# PE P-36:5

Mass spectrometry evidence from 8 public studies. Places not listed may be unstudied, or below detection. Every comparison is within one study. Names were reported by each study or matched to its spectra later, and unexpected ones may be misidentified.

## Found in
* skeletal muscle (Homo sapiens): 1 study
* heart left ventricle (Homo sapiens): 1 study
* breast milk (Homo sapiens): 1 study
* blood plasma (Homo sapiens): 1 study
* monocyte-derived macrophages (Homo sapiens with Mycobacterium tuberculosis): 1 study
* gastrocnemius muscle (Mus musculus): 1 study
* C2C12 cells (Mus musculus): 1 study
* heart (Mus musculus): 1 study

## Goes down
* heart of mice | nicotinamide riboside chow (8 weeks) vs control chow, Taz knockout | 3x (n=6)